Metabolites detected in mouse colon tissue by negative-mode reverse-phase LC-MS

Colon tissue was collected from mice that were healthy, had colitis induced with dextran sulfate sodium (DSS) in drinking water, or had DSS colitis and were given extracellular vesicles from the probiotic bacterium Lactobacillus paracasei by mouth. The gut contents were rinsed away before the tissue was frozen and extracted in methanol/water. This page lists the compounds named in negative ion mode across all groups together.

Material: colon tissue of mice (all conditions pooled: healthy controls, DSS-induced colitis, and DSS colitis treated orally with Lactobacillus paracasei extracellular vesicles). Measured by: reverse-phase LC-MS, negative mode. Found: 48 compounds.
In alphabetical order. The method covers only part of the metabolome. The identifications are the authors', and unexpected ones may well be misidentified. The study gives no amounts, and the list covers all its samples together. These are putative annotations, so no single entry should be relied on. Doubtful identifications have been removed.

* 1,5-Anhydroglucitol
* 7-Ketolithocholic acid
* Acetylglycine
* Ala-Asp
* Ala-Ile
* alpha-Linolenic acid
* Arachidonic acid
* Benzoic acid
* Butyric acid
* Caprylic acid
* Citrulline
* Deoxycholic acid
* Deoxycytidine
* Deoxyuridine
* FA 22:4
* FA 22:6
* Gluconic acid
* Glucosamine 6-phosphate
* Heptadecanoic acid
* Hydrocinnamic acid
* Indole-3-propionic acid
* Indoxyl sulfate
* Isovaleric acid
* Malic acid
* N-Acetylalanine
* N-Acetylaspartylglutamic acid
* N-Acetylglucosamine 6-phosphate
* N-Glycolylneuraminic acid
* Palmitic acid
* PE 18:0_22:6
* PE 18:1_20:4
* PE P-16:0/20:4
* PE P-18:1/22:6
* PE P-18:1_18:1
* PG 18:1_18:1
* PI 16:0_18:1
* PI 18:0_22:6
* PS 18:0_18:1
* PS 18:0_18:2
* PS 18:0_22:6
* Ser-Glu
* Serine
* Thr-Glu
* Thr-Ser
* Threonic acid
* UDP-glucose
* Uracil
* Xanthine

Alongside host membrane lipids, many of them phosphatidylethanolamine plasmalogens and species carrying 22:6 chains, the list includes compounds usually made or modified by gut bacteria. These include the secondary bile acids deoxycholic and 7-ketolithocholic acid, indole-3-propionic acid, indoxyl sulfate, and short-chain acids such as butyric and isovaleric acid. Although the contents were rinsed off, mucosa-associated microbial products are expected in this tissue.